== MGDG 32:2 ==

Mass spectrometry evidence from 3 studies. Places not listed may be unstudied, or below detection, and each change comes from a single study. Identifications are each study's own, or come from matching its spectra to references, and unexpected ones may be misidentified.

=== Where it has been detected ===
- cultured cells (Chaetoceros tenuissimus) [1 study]
- leaf (Solanum lycopersicum) [1 study]
- ocean water column (microbial community) [1 study]